Metabolites detected by targeted LC-MS/MS in Arabidopsis thaliana Landsberg erecta suspension cells kept in the dark with a nitrate control

Cultured Arabidopsis thaliana cells were grown in sucrose-containing Murashige and Skoog medium. Instead of bicarbonate they received 1 mM sodium nitrate, which matches the sodium added in the bicarbonate treatments, in medium held at pH 5.8 with MES buffer. They were incubated in the dark and harvested between 0 and 120 minutes. Metabolites were measured with a targeted panel that detects only compounds for which authentic standards were included.

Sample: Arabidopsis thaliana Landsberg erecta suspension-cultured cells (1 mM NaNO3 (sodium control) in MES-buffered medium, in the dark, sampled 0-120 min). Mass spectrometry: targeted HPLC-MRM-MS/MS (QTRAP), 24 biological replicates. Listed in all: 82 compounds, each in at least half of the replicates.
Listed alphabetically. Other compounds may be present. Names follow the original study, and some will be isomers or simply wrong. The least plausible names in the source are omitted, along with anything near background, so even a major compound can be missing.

1-Aminocyclopropanecarboxylic acid; 2-Isopropylmalic acid; 3-Methyl-2-oxobutanoic acid; 4-Hydroxybenzoic acid; 5'-Methylthioadenosine; Adenine; Adenosine; Allantoin; Anthranilic acid; Arginine; Asparagine; Aspartic acid; Cinnamic acid; cis-Aconitic acid; Citrulline; Coumaric acid; Cystathionine.
Cysteine; Cytidine; dAMP; Dehydroascorbic acid; Deoxyadenosine; Deoxyguanosine; dGMP; Dihydroorotic acid; Ferulic acid; FMN; Fumaric acid; Galactinol; gamma-Glu-Cys; Glucosamine 6-phosphate; Glucose 6-phosphate; Glutamic acid; Glutamine.
Glutathione; Glutathione disulfide; Guanine; Guanosine; Histidine; Homomethionine; Hypoxanthine; Indole-3-acetic acid; Inosine; Isoleucine; Jasmonic acid; Leucine; Lysine; Malic acid; Malonic acid; Maltose; Mannose 6-phosphate.
Methionine; Naringenin; Nicotinamide; Nicotinic acid; O-Acetylserine; Ornithine; Orotic acid; Phenylalanine; Phosphoserine; Putrescine; Pyridoxal 5'-phosphate; Quercetin; Quinolinic acid; Raffinose; Riboflavin; Ribose 5-phosphate; Salicylic acid.
Scopoletin; Shikimic acid; Spermidine; Spermine; Succinic acid; Thiamine; Threonine; Thymidine; Tryptophan; Tyrosine; UMP; Uracil; Uridine; Xanthine.

The panel covers several plant pathways. The glutathione pathway is represented by cysteine, O-acetylserine, gamma-glutamylcysteine, and reduced and oxidized glutathione. Phenylpropanoids and flavonoids include cinnamic, coumaric and ferulic acids, naringenin and quercetin, alongside hormones such as indole-3-acetic, jasmonic and salicylic acids.